# DG 18:1_18:1

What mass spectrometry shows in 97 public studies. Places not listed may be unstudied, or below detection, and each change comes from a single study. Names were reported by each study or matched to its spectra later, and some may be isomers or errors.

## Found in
blood plasma (Homo sapiens); 12 studies
liver (Mus musculus); 5 studies
heart (Mus musculus); 5 studies
blood serum (Homo sapiens); 4 studies
colon (Mus musculus); 3 studies
root (Arabidopsis thaliana); 2 studies
feces (Homo sapiens); 2 studies
blood serum (Mus musculus); 2 studies
blood plasma (Mus musculus); 2 studies
embryo (Anopheles gambiae); 1 study
seed (Arabidopsis thaliana); 1 study
shoot (Arabidopsis thaliana); 1 study
BmN cells (Bombyx mori); 1 study
jejunum (Bos grunniens); 1 study
jejunum (Bos grunniens with Escherichia coli); 1 study
jejunum (Bos grunniens with Escherichia coli with Pediococcus pentosaceus); 1 study
cultured cells (Candida albicans); 1 study
cultured cells (Candida glabrata); 1 study
CHO-K1 GS cells (Cricetulus griseus); 1 study
CHO-K1 cells (Cricetulus griseus); 1 study
CHO-S cells (Cricetulus griseus); 1 study
CHO DG44 cells (Cricetulus griseus); 1 study
CHO-DXB11 cells (Cricetulus griseus); 1 study
kidney marrow (Danio rerio); 1 study
whole adult (Drosophila melanogaster); 1 study
brain (Eleutheronema tetradactylum); 1 study
blood serum (Gallus gallus); 1 study
Huh7 cells (Homo sapiens); 1 study
HONE-1 cells (Homo sapiens); 1 study
HL-60 cells (Homo sapiens); 1 study
HEK293T cells (Homo sapiens); 1 study
MDA-MB-231 cells (Homo sapiens); 1 study
iPSC-derived brain organoids (Homo sapiens); 1 study
A549 cells (Homo sapiens); 1 study
LIM1215 cells (Homo sapiens); 1 study
stomach (Homo sapiens); 1 study
diabetic foot ulcer (Homo sapiens with Staphylococcus aureus); 1 study
HEC-1-B cells (Homo sapiens); 1 study
breast milk (Homo sapiens); 1 study
N/TERT-1 cells (Homo sapiens); 1 study
Hep3B cells (Homo sapiens); 1 study
cortical organoids (Homo sapiens); 1 study
SH-SY5Y cells (Homo sapiens); 1 study
saliva (Homo sapiens); 1 study
HepG2 cells (Homo sapiens); 1 study
OVCAR-8 cells (Homo sapiens); 1 study
786-O cells (Homo sapiens); 1 study
cerebral cortex (Homo sapiens); 1 study
breast cancer cell lines (Homo sapiens); 1 study
seed (Medicago truncatula); 1 study
gastrocnemius muscle (Mus musculus); 1 study
EO771 cells (Mus musculus); 1 study
tumor-associated macrophages (Mus musculus); 1 study
hepatocellular carcinoma (Mus musculus); 1 study
BV-2 cells (Mus musculus); 1 study
skin wound (Mus musculus); 1 study
skin (Mus musculus); 1 study
tear fluid (Mus musculus); 1 study
C2C12 cells (Mus musculus); 1 study
hepatocytes (Mus musculus); 1 study
milk (Mus musculus); 1 study
brain (Mus musculus); 1 study
epididymal white adipose tissue (Mus musculus); 1 study
skeletal muscle (Mus musculus); 1 study
visceral white adipose tissue (Mus musculus); 1 study
embryonic stem cells (Mus musculus); 1 study
kidney (Mus musculus); 1 study
cerebral cortex (Mus musculus); 1 study
colon contents (Mus musculus); 1 study
colon contents (Mus musculus with Trichinella spiralis); 1 study
hippocampus (Mus musculus); 1 study
alveolar macrophages (Mus musculus); 1 study
cultured cells (Mycobacterium smegmatis); 1 study
cultured cells (Mycolicibacterium smegmatis); 1 study
colonic contents (Ovis aries); 1 study
skeletal muscle satellite cells (Ovis aries); 1 study
left ventricle (Papio anubis); 1 study
feces (Rattus norvegicus); 1 study
cultured cells (Saccharomyces cerevisiae); 1 study
backfat (Sus scrofa); 1 study
abdominal subcutaneous adipose tissue (Sus scrofa); 1 study
perivascular adipose tissue (Sus scrofa); 1 study
bone marrow adipose tissue (Sus scrofa); 1 study
mesenteric adipose tissue (Sus scrofa); 1 study
epicardial adipose tissue (Sus scrofa); 1 study
omental adipose tissue (Sus scrofa); 1 study
subcutaneous adipose tissue (Sus scrofa); 1 study
intermuscular adipose tissue (Sus scrofa); 1 study
mammary adipose tissue (Sus scrofa); 1 study
pericardial adipose tissue (Sus scrofa); 1 study
perirenal adipose tissue (Sus scrofa); 1 study
retroperitoneal adipose tissue (Sus scrofa); 1 study
spleen-associated adipose tissue (Sus scrofa); 1 study
liver (Sus scrofa); 1 study
blubber (Tursiops truncatus); 1 study
berry (Vitis vinifera); 1 study

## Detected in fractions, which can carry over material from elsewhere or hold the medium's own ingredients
Huh7 cells, Golgi apparatus (Homo sapiens); 1 study

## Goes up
transplant recipients without GVHD (day 90) vs healthy sibling donors — human EDTA blood plasma from adults in HLA-identical sibling stem cell transplant pairs — 1.7-fold (n=30)
transplant recipients at acute GVHD onset vs healthy sibling donors — human EDTA blood plasma from adults in HLA-identical sibling stem cell transplant pairs — 2.3-fold (n=26)
FH-deficient RCC vs no-tumor controls — human blood plasma — 1.9-fold (n=10)
fatal vs asymptomatic COVID-19 — serum of adult COVID-19 patients without major comorbidities — 1.7-fold (n=16)
moderate vs mild COVID-19 — serum of hospitalized COVID-19 patients — 1.5-fold (n=16)
ASN2 deletion vs wild type, both 3 h in DMEM — Candida glabrata cells incubated in DMEM — 2-fold (n=6)
two-hit HFpEF (high-fat diet + L-NAME) vs control — heart tissue of mice — 4.1-fold (n=3)
methionine-choline deficient diet vs control diet — liver of mice — 1.8-fold (n=6)
day 7 thrombopoietin culture vs freshly isolated day 0 — megakaryocytes from bone marrow of C57BL/6J mice — 5.4-fold (n=3)

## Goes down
podophyllotoxin vs control — colonic feces of Sprague-Dawley rats — 2.6-fold (n=7)
insulin adipogenic induction vs uninduced — cultured skeletal muscle satellite cells isolated from longissimus dorsi of 1-day-old Hu sheep — 1.7-fold (n=6)